**Metabolites detected in soil water from wetted desert biological soil crust (positive-ion HILIC LC-MS)**

Cyanobacteria-dominated biological soil crusts from a desert site in Utah, ranging from young to mature developmental stages, were stored dry and then rewetted in the lab under a light–dark cycle. Soil water was sampled at times from minutes to about two days after wetting to capture what the reviving microbial community releases and consumes. Extracts were analysed by hydrophilic-interaction LC-MS in positive-ion mode, matching peaks to a library of known crust metabolites and standards.

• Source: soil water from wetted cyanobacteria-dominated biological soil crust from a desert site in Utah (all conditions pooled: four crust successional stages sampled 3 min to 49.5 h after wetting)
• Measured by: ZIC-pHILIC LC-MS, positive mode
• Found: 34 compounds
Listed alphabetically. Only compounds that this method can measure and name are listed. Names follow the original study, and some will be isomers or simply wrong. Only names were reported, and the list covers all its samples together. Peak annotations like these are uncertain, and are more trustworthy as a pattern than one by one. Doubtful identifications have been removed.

• 4-Guanidinobutanoic acid
• 4-Oxoproline
• 7-Methyladenine
• Adenine
• Adenosine
• Ala-Leu
• Arginine
• Asparagine
• Aspartic acid
• Betaine
• cAMP
• Carnitine
• Creatinine
• Cytosine
• Dihydrothymine
• Ergothioneine
• Glutamine
• Glycerophosphoethanolamine
• Guanine
• Hydroxyproline
• Isoleucine
• Leu-Leu
• Leucine
• Lysine
• Methionine
• N-Acetylornithine
• N6-Acetyllysine
• Nicotinamide
• Pantothenic acid
• Proline
• Pyridoxine
• Serine
• Taurine
• Tryptophan

Most names are free amino acids, nucleobases and nucleosides, small dipeptides such as Leu-Leu and Ala-Leu, and osmolyte-like compounds including betaine, carnitine and taurine. Ergothioneine, a thiol made by many cyanobacteria and actinobacteria but not by plants or animals, is also detected. The list pools all crust stages and time points, and some assignments are putative.